== Delphinidin 3-(6-p-coumaroyl)glucoside ==

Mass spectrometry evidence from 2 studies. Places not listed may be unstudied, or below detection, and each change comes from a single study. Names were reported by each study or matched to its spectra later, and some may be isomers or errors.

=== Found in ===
- berry (Ribes nigrum): 1 study
- wine (Vitis vinifera): 1 study

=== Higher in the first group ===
- ripe berries of blackcurrant (Ribes nigrum cv. Narve Viking) | outdoor ambient vs phytotron natural long day at 18 °C | 2.6-fold (n=4)

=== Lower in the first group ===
- ripe berries of blackcurrant (Ribes nigrum cv. Narve Viking) | 12 °C vs 18 °C, both under natural long day | 2.4-fold (n=4)